**Polar metabolites in left-sided tubular colon adenocarcinoma compared with matched normal colon in humans**

Tumour and adjacent normal tissue were taken from the same patients with left-sided tubular (conventional) colon adenocarcinoma. Polar metabolites were extracted in aqueous methanol and measured by hydrophilic interaction chromatography and high-resolution mass spectrometry in negative ion mode.

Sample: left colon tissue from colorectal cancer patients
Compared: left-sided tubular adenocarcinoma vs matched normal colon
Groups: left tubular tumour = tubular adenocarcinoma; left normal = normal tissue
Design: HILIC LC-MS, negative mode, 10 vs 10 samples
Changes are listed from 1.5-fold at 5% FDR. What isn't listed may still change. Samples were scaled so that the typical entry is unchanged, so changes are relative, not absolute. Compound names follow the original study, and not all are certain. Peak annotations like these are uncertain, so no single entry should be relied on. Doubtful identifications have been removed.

Of 60 compounds tested, 7 were higher and 8 lower in “left tubular tumour” than in “left normal”.

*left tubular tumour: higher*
metabolite	factor	same_direction_in	q
Deoxyinosine	2.8x	10/10	0.003
UDP-N-acetylglucosamine	2.7x	10/10	0.002
Succinyladenosine	2.4x	9/10	0.02
Orotic acid	2.2x	8/10	0.03
Glycerophosphoglycerol	1.8x	9/10	0.03
Uracil	1.6x	10/10	0.01
S-Adenosylhomocysteine	1.5x	9/10	0.04

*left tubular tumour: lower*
compound	factor	same_direction_in	q
Glyceric acid	6.2x	10/10	0.0001
Glucose 6-phosphate	2.9x	10/10	0.0001
Fructose 6-phosphate	2.6x	10/10	0.002
Mannose 6-phosphate	2.5x	10/10	0.005
3-Phosphoglyceric acid	2.1x	10/10	0.002
Xylulose 5-phosphate	1.9x	9/10	0.02
Sedoheptulose 7-phosphate	1.8x	10/10	0.01
Glucose	1.5x	10/10	0.002

Phosphorylated sugars and related intermediates of glycolysis and the pentose phosphate pathway are lower in the tumours: glucose 6-phosphate, fructose 6-phosphate, mannose 6-phosphate, 3-phosphoglycerate, xylulose 5-phosphate and sedoheptulose 7-phosphate. Compounds linked to nucleotide metabolism are higher, including orotic acid, deoxyinosine, succinyladenosine and uracil. So is UDP-N-acetylglucosamine, a sugar donor for glycosylation. Sugar phosphates turn over quickly, so their levels also depend on how fast the tissue was frozen after resection.